== Serum metabolites of non-small cell lung cancer patients before chemotherapy who later did not respond (HILIC negative mode) ==

Serum was collected from patients with non-small cell lung cancer before they started chemotherapy without immunotherapy. The patients shown here were later classed as non-responders to that treatment. Small molecules were profiled by untargeted hydrophilic-interaction liquid chromatography–mass spectrometry in negative ionization mode.

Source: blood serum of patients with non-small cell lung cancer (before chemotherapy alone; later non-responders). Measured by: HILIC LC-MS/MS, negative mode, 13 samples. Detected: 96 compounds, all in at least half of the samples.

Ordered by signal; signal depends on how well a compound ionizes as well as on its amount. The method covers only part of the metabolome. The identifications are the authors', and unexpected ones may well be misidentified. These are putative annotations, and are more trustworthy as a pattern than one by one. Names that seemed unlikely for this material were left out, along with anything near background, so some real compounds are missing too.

Ketoleucine; p-Cresol sulfate; Indoxyl sulfate; 3-Methyl-2-oxovaleric acid; Linoleic acid; Dehydroepiandrosterone sulfate; Androsterone sulfate; Valine; Hypoxanthine; 2-Hydroxy-3-methylbutyric acid; 2-Oxobutanoic acid; Palmitoleic acid; Pyroglutamic acid; Proline; 3-Hydroxybutyric acid; Lactic acid; cis-Aconitic acid; gamma-Linolenic acid; Citric acid.
Histidine; Threonic acid; Myristic acid; Serine; Glutamic acid; 3-Methylxanthine; Indole-3-propionic acid; Indolelactic acid; Arachidonic acid; Lauric acid; Threonine; 2-Hydroxyisocaproic acid; Hippuric acid; Creatinine; Isovaleric acid; Indole-3-acetic acid; Methionine; Aspartic acid; Oleic acid.
Caprylic acid; Xanthine; 4-Hydroxyphenylpyruvic acid; Phenyllactic acid; 3-Hydroxydecanoic acid; CMPF; Pseudouridine; Citrulline; 4-Hydroxyproline; Gly-Pro; Arginine; Hydroxyoctanoic acid; 5-Methyluridine; Pentadecanoic acid; N-Acetylalanine; Deoxycholic acid; Malic acid; N-Acetylaspartic acid; 3-Methoxy-4-hydroxyphenylglycol sulfate.
Acetylglycine; Mannose; Isobutyric acid; Methylsuccinic acid; myo-Inositol; 3-Hydroxy-3-methylglutaric acid; Glyceric acid; Bilirubin; LPE 18:1; Gluconic acid; Indole-3-carboxaldehyde; Lysine; 3-Methylhistidine; Tauroursodeoxycholic acid; N-Acetylmethionine; Glucuronic acid; 9,10-DiHOME; gamma-CEHC; N4-Acetylcytidine.
4-Hydroxyphenylacetic acid; Imidazoleacetic acid; Cholic acid: detected in 12 of 13; Kynurenine; PE 16:0_18:2; Hexadecanedioic acid; Cinnamoylglycine; S1P; 3-Methylhippuric acid; Cytidine; N-Acetylserine; N-Acetylphenylalanine; Hypotaurine; Phenylalanine; Azelaic acid; N2,N2-Dimethylguanosine; N-Acetylneuraminic acid; CAR 12:0; Inosine.
Kynurenic acid.

The branched-chain keto acids ketoleucine and 3-methyl-2-oxovaleric acid, both formed when leucine and isoleucine are transaminated, rank among the strongest signals. So do p-cresol sulfate and indoxyl sulfate, which are protein-bound products of gut bacterial metabolism cleared by the kidney. Sulfated adrenal steroids such as dehydroepiandrosterone sulfate and androsterone sulfate are also prominent.